TG 18:1_18:2_18:4

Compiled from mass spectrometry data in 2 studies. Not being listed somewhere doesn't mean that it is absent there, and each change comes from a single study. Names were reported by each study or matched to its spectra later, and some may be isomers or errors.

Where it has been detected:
cultured cells (Emiliania huxleyi)  1 study
cultured cells (Emiliania huxleyi with Emiliania huxleyi virus)  1 study
liver (Mus musculus)  1 study